Effect of sodium butyrate on conditioned medium of mouse small intestinal epithelial (MSIE) cells, reverse-phase negative-mode LC-MS

Butyrate is a short-chain fatty acid produced by gut bacteria. It fuels intestinal epithelial cells and inhibits histone deacetylases. Mouse small intestinal epithelial (MSIE) cells were cultured with or without 2 mM sodium butyrate for two days, and the <3 kDa fraction of the medium was profiled by untargeted LC-MS/MS in reverse-phase negative-ion mode.

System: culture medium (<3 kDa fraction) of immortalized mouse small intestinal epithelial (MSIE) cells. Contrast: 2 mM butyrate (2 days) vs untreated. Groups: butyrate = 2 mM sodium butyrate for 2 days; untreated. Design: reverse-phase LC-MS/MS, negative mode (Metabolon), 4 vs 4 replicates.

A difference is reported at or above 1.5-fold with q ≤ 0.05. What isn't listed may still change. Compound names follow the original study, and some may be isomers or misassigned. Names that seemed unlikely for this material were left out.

Of 55 compounds compared, 1 was higher and 7 lower in “butyrate” than in “untreated”.

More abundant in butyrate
Benzoic acid — 1.7-fold, 4/4 agree

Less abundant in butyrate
N-Lactoyl isoleucine — 1.9-fold, 4/4 agree
N-Acetylmethionine — 1.7-fold, 4/4 agree
Thymidine — 1.7-fold, 4/4 agree
Guanosine — 1.7-fold, 4/4 agree
N-Lactoyltyrosine — 1.6-fold, 3/3 agree
Uridine — 1.6-fold, 4/4 agree
N-Lactoyl-phenylalanine — 1.5-fold, 4/4 agree

Few medium components differ, and the changes are modest. Three N-lactoyl amino acids (isoleucine, tyrosine, phenylalanine) are lower with butyrate, along with the nucleosides uridine, thymidine and guanosine.